CL 70:3

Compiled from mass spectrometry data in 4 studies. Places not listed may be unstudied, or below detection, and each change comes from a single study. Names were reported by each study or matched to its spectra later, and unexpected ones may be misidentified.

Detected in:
colorectal tumor (Homo sapiens) | 1 study
skin fibroblasts (Homo sapiens) | 1 study
esophageal squamous cell carcinoma cells (Homo sapiens) | 1 study
C2C12 cells (Mus musculus) | 1 study
RAW264.7 cells (Mus musculus) | 1 study